**UDP-N-Acetylmuramoyl-alanyl-glutamate**

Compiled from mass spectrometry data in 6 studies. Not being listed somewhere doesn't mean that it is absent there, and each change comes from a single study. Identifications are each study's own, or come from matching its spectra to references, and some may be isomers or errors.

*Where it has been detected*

• cultured cells (Microcystis aeruginosa) | 2 studies
• mycelium (Kitasatospora aureofaciens) | 1 study
• cultured cells (Roseovarius nubinhibens) | 1 study
• cultured cells (Staphylococcus aureus) | 1 study
• cultured cells (Streptomyces coelicolor) | 1 study